# DG 38:7

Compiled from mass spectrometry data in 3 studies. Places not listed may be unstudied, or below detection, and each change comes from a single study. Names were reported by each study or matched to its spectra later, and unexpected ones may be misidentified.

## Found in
breast milk (Homo sapiens) | 1 study
gastrocnemius muscle (Mus musculus) | 1 study

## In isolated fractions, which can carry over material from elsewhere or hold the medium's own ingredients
hepatocytes, lipid droplets (Mus musculus) | 1 study